Positive-mode polar metabolites in human whole blood after an overnight fast

Whole venous blood from healthy young volunteers, drawn after about 10 hours without food, was quenched in cold methanol immediately after collection. Quenching straight away preserves labile metabolites both inside the cells and in the plasma. A set of identified polar compounds, mostly quaternary amines, acylcarnitines, modified amino acids and nucleosides, was measured by hydrophilic interaction LC-MS in positive ion mode.

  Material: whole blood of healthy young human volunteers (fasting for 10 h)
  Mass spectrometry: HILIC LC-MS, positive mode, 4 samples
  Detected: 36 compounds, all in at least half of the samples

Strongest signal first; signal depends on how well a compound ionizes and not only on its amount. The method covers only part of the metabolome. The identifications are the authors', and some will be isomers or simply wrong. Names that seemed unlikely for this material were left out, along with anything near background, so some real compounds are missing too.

  Carnitine
  Betaine
  Stachydrine
  CAR 3:0
  Caffeine
  Hypaphorine
  Trimethyllysine
  Glycerophosphocholine
  3-Carboxypropyl trimethylammonium
  CAR 10:0
  N-Acetylglucosamine
  CAR 4:0
  Methylhistidine
  Glucosamine
  CAR 5:0
  N-Acetylornithine
  Methyllysine
  S-Adenosylhomocysteine
  CAR 12:0
  N-Acetylcarnosine
  CAR 6:0
  Kynurenine
  Dimethyllysine
  CAR 14:0
  S-Adenosylmethionine
  CAR 8:0
  Cytidine
  Adenine
  Adenosine
  N-Acetylleucine
  Dimethylguanosine
  Hercynine
  N2-Acetyllysine
  Carnosine
  N-Acetylarginine
  N6-Acetyllysine

Carnitine, betaine and propionylcarnitine rank near the top. Food-derived betaines such as stachydrine and hypaphorine are prominent, and caffeine reflects the coffee and tea the volunteers drank.